Title: Vanillactic acid

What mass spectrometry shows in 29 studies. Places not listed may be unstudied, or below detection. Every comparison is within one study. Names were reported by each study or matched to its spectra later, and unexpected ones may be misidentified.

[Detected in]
* blood plasma (Homo sapiens)  10 studies
* blood serum (Homo sapiens)  5 studies
* urine (Homo sapiens)  4 studies
* feces (Homo sapiens)  3 studies
* blood serum (Mus musculus)  3 studies
* colostrum (Homo sapiens)  1 study
* breast milk (Homo sapiens)  1 study
* meconium (Homo sapiens)  1 study
* cecal contents (Mus musculus)  1 study
* fetal serum (Mus musculus)  1 study
* blood serum (Rattus norvegicus)  1 study
* blood serum (Sus scrofa)  1 study

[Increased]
* transplant recipients at acute GVHD onset vs healthy sibling donors — human EDTA blood plasma from adults in HLA-identical sibling stem cell transplant pairs — 1.6-fold (n=26)
* calorie restriction in two meals (fasted overnight) vs ad libitum feeding (not fasted) — blood serum of 87-week-old female C57BL/6J mice — 1.9-fold (n=8)
* antibiotic treatment vs untreated — feces of female C57BL/6J mice — quantified only in antibiotics (n=8)